**Dissolved metabolites in seawater after incubation with the mustard hill coral Porites astreoides**

Fragments of Porites astreoides, a reef-building stony coral that hosts photosynthetic symbiotic algae, were collected near St. John in the U.S. Virgin Islands and incubated for eight hours in filtered offshore seawater under light. The water was refiltered, acidified and passed through a hydrophobic solid-phase resin. The retained compounds were then quantified by targeted LC-MS/MS against authentic standards. What is measured is the incubation water as a whole, so background seawater compounds are included alongside coral exudates.

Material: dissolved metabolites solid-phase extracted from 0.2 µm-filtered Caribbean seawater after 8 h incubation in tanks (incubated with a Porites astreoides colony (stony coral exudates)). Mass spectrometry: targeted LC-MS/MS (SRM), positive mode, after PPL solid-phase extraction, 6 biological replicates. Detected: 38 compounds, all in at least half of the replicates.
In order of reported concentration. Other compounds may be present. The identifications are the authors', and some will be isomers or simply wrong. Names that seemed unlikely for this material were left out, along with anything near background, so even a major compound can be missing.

1. Phycocyanobilin
2. Glutathione disulfide
3. Histamine
4. Asparagine
5. Phenylalanine
6. Adenine
7. Tryptophan
8. Valine
9. Tyrosine
10. Lysine
11. Aminobenzoic acid
12. Kynurenine
13. Caffeine
14. Isoleucine
15. Aspartic acid
16. Leucine
17. Tryptamine
18. Riboflavin
19. Adenosine
20. NAD+
21. Cytidine
22. Proline
23. 5'-Methylthioadenosine
24. Uracil
25. Alanine
26. Guanine
27. Guanosine
28. Deoxycytidine
29. Cytosine
30. UMP
31. IMP
32. S-Adenosylhomocysteine
33. Homarine
34. Biotin
35. Xanthine
36. AMP
37. Methionine
38. N-Acetylmuramic acid

The bilin pigment phycocyanobilin and oxidized glutathione lead the list, followed by histamine and a group of amino acids. The B vitamins riboflavin and biotin are detected in this incubation water.